12-Sulfooxy-9,10-dihydrojasmonic acid

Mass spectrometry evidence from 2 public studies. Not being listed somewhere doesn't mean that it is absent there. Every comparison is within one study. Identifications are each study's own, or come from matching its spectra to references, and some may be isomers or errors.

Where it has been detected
  leaf (Arabidopsis thaliana); 1 study
  leaf (Arabidopsis thaliana with Botrytis cinerea); 1 study
  leaf (Nicotiana tabacum); 1 study

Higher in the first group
  ino80 mutant vs wild type, 0 h after inoculation — leaves of 5-6-week-old Arabidopsis thaliana plants — 2.2× (n=6)
  ino80 mutant vs wild type, 6 h after Botrytis cinerea inoculation — leaves of 5-6-week-old Arabidopsis thaliana plants — 1.8× (n=6)
  ino80 mutant vs wild type, 12 h after Botrytis cinerea inoculation — leaves of 5-6-week-old Arabidopsis thaliana plants — 1.7× (n=6)